## 1-Methylnicotinamide

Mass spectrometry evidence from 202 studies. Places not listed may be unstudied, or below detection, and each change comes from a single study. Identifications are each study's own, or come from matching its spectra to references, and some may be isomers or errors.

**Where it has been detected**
* blood plasma (Homo sapiens) — 22 studies
* blood serum (Mus musculus) — 21 studies
* feces (Mus musculus) — 20 studies
* blood serum (Homo sapiens) — 17 studies
* feces (Homo sapiens) — 13 studies
* liver (Mus musculus) — 13 studies
* blood serum (Rattus norvegicus) — 8 studies
* urine (Homo sapiens) — 7 studies
* cecal contents (Mus musculus) — 4 studies
* brain (Mus musculus) — 3 studies
* colon contents (Mus musculus) — 3 studies
* blood plasma (Mus musculus) — 3 studies
* kidney (Mus musculus) — 3 studies
* blood plasma (Rattus norvegicus) — 3 studies
* MDA-MB-231 cells (Homo sapiens) — 2 studies
* U2OS cells (Homo sapiens) — 2 studies
* breast milk (Homo sapiens) — 2 studies
* tumor-associated macrophages (Mus musculus) — 2 studies
* liver (Rattus norvegicus) — 2 studies
* feces (Rattus norvegicus) — 2 studies
* blood serum (Sus scrofa) — 2 studies
* jejunum (Bos grunniens) — 1 study
* jejunum (Bos grunniens with Escherichia coli) — 1 study
* jejunum (Bos grunniens with Escherichia coli with Pediococcus pentosaceus) — 1 study
* sperm (Crassostrea gigas) — 1 study
* oocytes (Crassostrea gigas) — 1 study
* CHO cells (Cricetulus griseus) — 1 study
* blood serum (Felis catus) — 1 study
* feces (Felis catus) — 1 study
* cecal contents (Gallus gallus) — 1 study
* SiHa cells (Homo sapiens) — 1 study
* HL-60 cells (Homo sapiens) — 1 study
* fibroblasts (Homo sapiens) — 1 study
* carotid atherosclerotic plaque (Homo sapiens) — 1 study
* vaginal secretion (Homo sapiens) — 1 study
* colostrum (Homo sapiens) — 1 study
* stomach (Homo sapiens) — 1 study
* THLE-2 cells (Homo sapiens) — 1 study
* left atrial appendage (Homo sapiens) — 1 study
* synovial fluid (Homo sapiens) — 1 study
* A549 cells (Homo sapiens) — 1 study
* A549 cells (Homo sapiens with Alphainfluenzavirus influenzae) — 1 study
* glioma cells (Homo sapiens) — 1 study
* kidney (Homo sapiens) — 1 study
* biliary organoids (Homo sapiens) — 1 study
* corneal epithelial cells (Homo sapiens) — 1 study
* corneal epithelial cells (Homo sapiens with Panax notoginseng) — 1 study
* A2780/DDP cells (Homo sapiens) — 1 study
* bronchial epithelial lining fluid (Homo sapiens) — 1 study
* nasal lavage fluid (Homo sapiens) — 1 study
* sputum (Homo sapiens) — 1 study
* Ramos cells (Homo sapiens) — 1 study
* skin (Homo sapiens) — 1 study
* patient-derived xenograft tumor (Homo sapiens with Mus musculus) — 1 study
* breast tumor (Homo sapiens) — 1 study
* meconium (Homo sapiens) — 1 study
* leukocytes (Homo sapiens) — 1 study
* blood plasma (Homo sapiens with Trypanosoma brucei) — 1 study
* oropharynx (Homo sapiens) — 1 study
* SCC13 cells (Homo sapiens) — 1 study
* OVCAR-8 cells (Homo sapiens) — 1 study
* 786-O cells (Homo sapiens) — 1 study
* follicular fluid (Homo sapiens) — 1 study
* pancreas (Homo sapiens) — 1 study
* Panc 10.05 cells (Homo sapiens) — 1 study
* anterior insular cortex (Macaca fascicularis) — 1 study
* parietal cortex (Macaca fascicularis) — 1 study
* primary visual cortex (Macaca fascicularis) — 1 study
* colon (Macaca fascicularis) — 1 study
* brown adipocytes (Mus musculus) — 1 study
* testis (Mus musculus) — 1 study
* B16 cells (Mus musculus) — 1 study
* feces (Mus musculus with Rhizopus microsporus) — 1 study
* colon (Mus musculus) — 1 study
* RAW264.7 cells (Mus musculus) — 1 study
* feces (Mus musculus with Limosilactobacillus fermentum) — 1 study
* MSIE cells (Mus musculus) — 1 study
* feces (Mus musculus with Saccharomyces boulardii) — 1 study
* gastrocnemius muscle (Mus musculus) — 1 study
* lung (Mus musculus) — 1 study
* colonic contents (Mus musculus) — 1 study
* intestinal contents (Mus musculus) — 1 study
* intestinal contents (Mus musculus with Escherichia coli) — 1 study
* stomach (Mus musculus) — 1 study
* epididymal white adipose tissue (Mus musculus) — 1 study
* skeletal muscle (Mus musculus) — 1 study
* visceral white adipose tissue (Mus musculus) — 1 study
* prostate (Mus musculus) — 1 study
* placenta (Mus musculus) — 1 study
* fetal serum (Mus musculus) — 1 study
* embryonic fibroblasts (Mus musculus) — 1 study
* induced renal tubular epithelial cells (Mus musculus) — 1 study
* mIMCD-3 cells (Mus musculus) — 1 study
* hippocampus (Mus musculus) — 1 study
* root (Nicotiana tabacum) — 1 study
* colon (Rattus norvegicus) — 1 study
* esophagus (Rattus norvegicus) — 1 study
* kidney (Rattus norvegicus) — 1 study
* trigeminal nucleus caudalis (Rattus norvegicus) — 1 study
* urine (Rattus norvegicus) — 1 study
* cecal contents (Rattus norvegicus) — 1 study
* NRK-49F cells (Rattus norvegicus) — 1 study
* cecal content (Sus scrofa) — 1 study
* placenta (Sus scrofa) — 1 study
* heart (Sus scrofa) — 1 study

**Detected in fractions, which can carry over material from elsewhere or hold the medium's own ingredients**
* urine, extracellular vesicles (Homo sapiens) — 1 study
* adipocytes, culture medium (Homo sapiens) — 1 study
* HCE-T cells, culture medium (Homo sapiens) — 1 study
* HepaRG cells, culture medium (Homo sapiens) — 1 study
* hepatocytes, culture medium (Homo sapiens) — 1 study
* MSIE cells, culture medium (Mus musculus) — 1 study
* hepatocytes, culture medium (Rattus norvegicus) — 1 study

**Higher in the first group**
* human A549 lung adenocarcinoma cells; influenza A H1N1 (WSN) infection vs mock: 1.7x (n=6)
* mouse B16 melanoma cells; DFMO vs untreated: 2x (n=7)
* blood plasma of male BALB/c mice with experimental autoimmune myocarditis; metformin vs vehicle, day 14 of experimental autoimmune myocarditis: 1.8x (n=6)
* EDTA blood plasma of adults; acute GvHD onset vs no GvHD, both after allogeneic stem cell transplant: 1.6x (n=12)
* EDTA blood plasma of adults; transplant recipients at acute GvHD onset vs healthy sibling donors: 1.9x (n=12)
* serum of postmenopausal women; estrogen-only hormone therapy vs no hormone use: 1.5x (n=332)
* blood serum of female Sprague-Dawley rats; six-pesticide mixture at ADI (90 days) vs untreated: 1.9x (n=10)
* blood serum of female Sprague-Dawley rats; Roundup 50 mg/kg/day glyphosate equivalent (90 days) vs untreated: 2x (n=10)
* blood serum of adult male C57BL/6J mice; high-fat diet vs standard diet, wild type: 1.9x (n=4)
* serum of adult COVID-19 patients without major comorbidities; critical vs asymptomatic COVID-19: 2.7x (n=5)
* serum of adult COVID-19 patients without major comorbidities; fatal vs asymptomatic COVID-19: 4.5x (n=16)
* brain of ICR mice; Coxsackievirus A6 infection (3 dpi) vs uninfected: 4.8x (n=6)
* colonic contents of male C57BL/6 mice; DSS-induced colitis vs healthy: 20x (n=8)
* immortalized mouse embryonic fibroblasts (Pkm2 floxed, Cre-ER); Pkm2 knockout (4-hydroxytamoxifen-induced Cre-ER) vs wild type: 3.3x (n=4)
* feces of mice; antibiotic treatment vs none, both PRV-infected (2 dpi): 82x (n=4)
* heart of male C57BL/6J mice; intraperitoneal nicotinamide riboside (500 mg/kg daily, 6 days) vs PBS: 13x (n=6)
* surgically resected human kidney tissue from clear cell renal cell carcinoma patients; ccRCC tumour vs adjacent normal kidney: 5.9x (n=11)
* left kidneys of male C57BL/6J mice; unilateral ureteral obstruction (14 days) vs sham, Insig1 flox/flox controls: 15x (n=5)
* left kidneys of male C57BL/6J mice; unilateral ureteral obstruction (14 days) vs sham, proximal tubule Insig1 knockout: 11x (n=5)
* liver of male ICR mice; tetracycline vs saline: 7.3x (n=7)
* liver of C57BL/6 mice; postnatal day 56 vs postnatal day 21, vehicle-treated: 4.6x (n=6)
* pancreatic tissue from patients with pancreatic ductal adenocarcinoma; PDAC tumor vs non-tumor pancreatic tissue: 2.2x (n=33)
* dorsolateral prostate lobes of 24-week-old FVB mice; high-fat diet vs control diet, both wild type: 2.9x (n=6)
* quadriceps muscle of adult male C57BL/6NTac mice; clenbuterol (5 days) vs regular water, both 60 min after i.p. glucose: 7.3x (n=7)
* skin biopsies from the lower leg of older human adults; acute wound edge day 1 vs unwounded skin: 1.8x (n=13)
* skin biopsies from the lower leg of older human adults; acute wound edge day 7 vs unwounded skin: 2.9x (n=13)
* skin biopsies from the lower leg of older human adults; chronic venous ulcer edge vs unwounded skin: 2.9x (n=9)
* Toxoplasma gondii RH tachyzoites grown in human foreskin fibroblasts and harvested at room temperature; Kelch13 depletion vs parental TIR1, both 36 h auxin: 2.2x (n=5)
* urine of people with Parkinson's disease; nicotinamide riboside 3000 mg daily for 4 weeks vs baseline: 16x (n=10)
* urine of people with Parkinson's disease; nicotinamide riboside vs placebo, both after 4 weeks: 15x (n=10)

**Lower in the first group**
* blood plasma of male BALB/c mice with experimental autoimmune myocarditis; day 21 vs day 10 of experimental autoimmune myocarditis, vehicle-treated: 3x (n=6)
* human serum; chronic kidney disease vs healthy: 2.4x (n=9)
* liver of adult male C57BL/6J mice; high-fat diet vs standard diet, wild type: 1.8x (n=5)
* liver of adult male C57BL/6J mice; high-fat diet vs standard diet, NQO1 transgenic: 4x (n=5)
* culture medium (<3 kDa fraction) of immortalized mouse small intestinal epithelial (MSIE) cells; 2 mM butyrate (2 days) vs untreated: 1.6x (n=4)
* human OVCAR-8 ovarian carcinoma cells; MMD knockout vs non-targeting control: 1.8x (n=3)
* human SiHa cervical cancer cells; Lactobacillus crispatus transwell co-culture (48 h) vs no bacteria: 1.9x (n=8)